## gamma-CEHC sulfate

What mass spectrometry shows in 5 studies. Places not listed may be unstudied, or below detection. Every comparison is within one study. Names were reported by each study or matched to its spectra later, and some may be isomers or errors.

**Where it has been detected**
• urine (Homo sapiens)	2 studies
• feces (Homo sapiens)	1 study
• meconium (Homo sapiens)	1 study
• blood serum (Rattus norvegicus)	1 study

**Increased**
• ultra-processed diet vs unprocessed diet (2 weeks each, crossover) [urine (spot and 24-h) of adults in an inpatient feeding trial]: 1.8× (n=20)